# Positive-ion lipid profile of liver from 7-day-old normal-birth-weight male piglets (Sus scrofa)

Liver from one-week-old male piglets of normal birth weight, the control animals in a study of intrauterine growth restriction, was analysed by targeted liquid chromatography–tandem mass spectrometry in positive-ion mode. This panel covers neutral and cationic lipids such as free cholesterol, cholesteryl esters, triacylglycerols, ceramides, ether phospholipids, acylcarnitines and coenzyme Q. Species are named by class and fatty acyl chains, with P- marking plasmalogens.

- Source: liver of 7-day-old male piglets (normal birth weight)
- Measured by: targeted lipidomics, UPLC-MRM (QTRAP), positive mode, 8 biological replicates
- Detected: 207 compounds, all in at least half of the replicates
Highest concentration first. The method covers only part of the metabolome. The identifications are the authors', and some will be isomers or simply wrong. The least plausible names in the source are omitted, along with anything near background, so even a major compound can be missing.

- Cholesterol
- CE 18:2
- CE 18:1
- PE P-16:0_20:4
- Coenzyme Q10
- CE 16:0
- PE P-18:0_20:4
- TG 16:0_18:1_18:1
- PE P-16:0_22:6
- CE 18:0
- TG 16:0_18:1_18:2
- TG 16:1_18:1_18:2
- TG 16:0_16:1_18:1
- PE P-18:1_20:4
- Cer 18:1;O2/24:0
- Cer 18:1;O2/24:1
- PE P-16:0_22:5
- TG 16:0_16:0_18:1
- TG 18:1_18:1_18:2
- TG 16:0_18:2_18:2
- TG 16:0_16:1_18:2
- PE P-16:0_22:4
- TG 18:1_18:1_18:1
- Cer 18:1;O2/22:0
- TG 16:0_18:1_20:4
- PE P-18:0_18:2
- CE 16:1
- PE P-16:0_18:1
- PE P-18:0_22:6
- PE P-18:1_22:6
- PE P-16:0_18:2
- TG 16:0_18:2_20:4
- PC O-16:0_16:0
- CE 20:4
- TG 16:0_18:0_18:2
- TG 18:0_18:1_18:2
- TG 18:1_18:2_18:2
- TG 16:0_18:0_18:1
- TG 16:1_16:1_18:1
- PE P-18:0_22:5
- Cer 18:1;O2/23:0
- TG 16:1_18:1_18:1
- PC O-16:0_20:4
- TG 18:0_18:1_18:1
- Coenzyme Q9
- HexCer 18:1;O2/16:0
- TG 18:0_18:2_20:4
- HexCer 18:1;O2/24:0
- PE P-18:1_18:1
- TG 16:0_16:1_16:1
- CAR 2:0
- TG 16:0_16:0_16:1
- Cer 18:1;O2/16:0
- TG 14:0_16:0_18:1
- TG 16:0_16:0_20:4
- TG 16:1_16:1_18:2
- Cer 18:1;O2/20:0
- Cer 18:1;O2/18:0
- TG 18:1_18:2_20:4
- LPC 22:6
- PE P-18:1_18:2
- TG 16:0_16:1_20:4
- TG 14:0_16:0_18:2
- TG 16:0_16:0_16:0
- CAR 18:0
- LPC 16:1
- PC O-16:0_18:2
- TG 16:1_18:2_18:2
- TG 16:0_18:0_20:4
- BMP 18:1_22:6
- TG 16:1_18:1_18:3
- TG 14:0_16:1_18:1
- PE P-18:0_18:1
- CAR 3:0
- TG 16:0_16:0_18:0
- DG 18:0_20:4
- BMP 18:2_22:6
- PE P-18:0_22:4
- PC O-18:0_20:4
- BMP 18:1_20:4
- TG 18:0_18:1_20:4
- TG 14:0_18:0_18:2
- TG 14:0_16:1_18:2
- DG 16:0_18:0
- TG 16:0_18:2_18:3
- TG 18:1_18:2_18:3
- BMP 18:2_20:4
- BMP 18:2_22:5
- BMP 18:1_22:5
- TG 16:0_18:1_22:6
- DG 16:0_20:4
- LPE 20:4
- BMP 18:1_22:4
- CAR 16:0
- TG 16:0_18:1_20:2
- LPE 16:0
- CAR 4:0
- LPE 18:2
- CAR 18:1
- TG 16:0_16:1_18:3
- LPC 22:5
- SPB 18:1;O2
- HexCer 18:1;O2/22:0
- TG 14:0_16:0_16:1
- TG 14:0_18:2_18:2
- TG 16:0_18:0_18:0
- TG 16:0_18:2_22:6
- TG 14:0_16:0_16:0
- LPC 20:3
- DG 16:0_16:0
- LPE 18:0
- DG 16:0_18:2
- TG 16:0_18:1_22:5
- TG 18:0_18:0_18:1
- LPC O-16:0
- TG 16:0_18:1_22:4
- TG 16:0_16:0_22:6
- BMP 22:5_22:6
- Cer 18:0;O2/24:0
- BMP 20:4_22:6
- BMP 22:6_22:6
- LPE 22:6
- DG 16:0_18:1
- TG 16:1_18:2_18:3
- MG 18:0
- TG 16:0_18:1_20:1
- TG 18:1_18:2_20:2
- Carnitine
- DG 18:1_20:4
- TG 16:0_18:2_20:5
- BMP 18:2_22:4
- TG 14:0_16:0_18:0
- DG 18:1_18:2
- HexCer 18:1;O2/24:1
- TG 18:2_18:3_20:4
- MG 16:0
- TG 16:0_16:1_22:6
- SM 18:1;O2/16:0
- TG 18:0_18:2_22:6
- DG 16:0_22:6
- TG 18:2_18:2_18:3
- TG 18:1_18:1_20:1
- Cer 18:0;O2/22:0
- TG 15:0_16:0_18:1
- TG 18:1_18:2_20:1
- TG 18:1_18:2_22:6
- TG 14:0_14:0_16:0
- DG 18:1_18:1
- LPC 16:0
- SM 18:1;O2/24:0
- LPE 18:1
- SM 18:1;O2/20:0
- LPC 18:2
- CAR 18:2
- TG 18:1_18:1_22:5
- DG 18:0_18:2
- CAR 16:1
- TG 18:1_18:2_22:5
- TG 18:0_18:1_22:6
- SM 18:1;O2/18:0
- BMP 20:4_20:4
- TG 18:1_18:2_22:4
- TG 16:1_18:2_22:6
- TG 18:1_18:1_22:4
- DG 18:0_22:6
- CAR 14:0
- DG 16:1_18:1
- CAR 4:0;OH
- LPC 14:0
- Cer 18:0;O2/16:0
- CAR 6:0
- SM 18:1;O2/24:1
- TG 16:0_20:4_22:5
- HexCer 18:1;O2/18:0
- CAR 14:1
- DG 18:2_20:4
- SM 18:1;O2/22:0
- DG 18:0_18:1
- CAR 5:0;OH
- TG 18:0_18:1_22:5
- DG 18:2_18:2
- DG 16:0_16:1
- BMP 16:1_22:6
- LPC 18:1
- TG 18:1_18:1_22:6
- LPC 20:4
- CAR 5:0
- DG 18:1_22:6
- TG 18:2_18:2_22:6
- TG 18:0_18:1_22:4
- LPC O-18:0
- DG 16:1_18:2
- TG 16:1_18:1_22:6
- TG 18:0_18:0_18:0
- CAR 8:0
- CAR 10:0
- CAR 12:0
- LPC 18:0
- SM 18:0;O2/16:0
- TG 16:0_20:4_22:6
- CAR 12:1
- TG 18:0_18:0_22:6
- CAR 14:2
- CAR 10:1
- SM 18:1;O2/14:0
- MG 18:2
- S1P 18:1;O2

Free cholesterol leads, followed by cholesteryl esters of linoleate, oleate and palmitate, with coenzyme Q10 well ahead of Q9. Ethanolamine plasmalogens carrying arachidonate or docosahexaenoate and triacylglycerols built from palmitate, oleate and linoleate make up much of the rest. Among ceramides the very-long-chain 24:0 and 24:1 species exceed the 16:0 form.